PI 16:0_20:5

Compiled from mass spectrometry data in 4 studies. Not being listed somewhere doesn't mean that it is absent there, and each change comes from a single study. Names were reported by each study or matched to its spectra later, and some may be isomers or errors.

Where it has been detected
- kidney marrow (Danio rerio) [1 study]
- breast cancer cell lines (Homo sapiens) [1 study]

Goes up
- early-stage lung adenocarcinoma tumour vs paired normal adjacent tissue, in resected lung tissue from patients with early-stage lung adenocarcinoma: 1.5x (n=65)

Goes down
- TOFA (8 h) vs DMSO, in SV40 large T-immortalized mouse embryonic fibroblasts: 3.6x (n=3)
- TOFA plus erastin vs erastin alone (8 h), in SV40 large T-immortalized mouse embryonic fibroblasts: 2.5x (n=3)